== Metabolite changes in lead-exposed Populus × canescens roots with versus without Paxillus involutus inoculation ==

Grey poplar microcuttings were grown for six weeks in vitro on sugar-containing agar medium with 0.75 mM lead nitrate. One group was inoculated with an isolate of the ectomycorrhizal fungus Paxillus involutus that promotes growth but colonizes very few root tips. The other group was left uninoculated. Whole roots from both groups were profiled by GC-MS after silylation, so the comparison isolates the effect of the fungus under lead stress.

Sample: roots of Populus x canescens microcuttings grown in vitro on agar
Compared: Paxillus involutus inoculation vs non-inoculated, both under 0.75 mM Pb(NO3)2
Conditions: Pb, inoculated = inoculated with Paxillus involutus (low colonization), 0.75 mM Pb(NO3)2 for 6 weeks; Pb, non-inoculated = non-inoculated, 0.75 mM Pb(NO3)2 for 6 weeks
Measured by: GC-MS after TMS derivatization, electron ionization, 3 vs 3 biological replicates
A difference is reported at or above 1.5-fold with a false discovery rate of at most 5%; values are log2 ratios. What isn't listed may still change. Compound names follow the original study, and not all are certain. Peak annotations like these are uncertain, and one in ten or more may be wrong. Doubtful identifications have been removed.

Of 33 compounds tested, none was higher and 6 lower in “Pb, inoculated” than in “Pb, non-inoculated”.

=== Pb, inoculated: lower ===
Glycolic acid: -3.7, 3/3 agree; Glucose: -2.9, 3/3 agree; Galactinol: -1.9, 3/3 agree; Fructose: -1.6, 3/3 agree; Fumaric acid or Maleic acid: -1.5, 3/3 agree; Pyruvic acid: -1.0, 3/3 agree.

The listed changes are all decreases in inoculated roots: glycolic acid, glucose, galactinol, fructose, fumarate or maleate, and pyruvate. Lower free hexoses fit the fungus acting as a carbon sink, or it may be drawing down sugars from the shared medium. The medium supplies glucose and sucrose, so root sugar pools partly reflect uptake from the agar.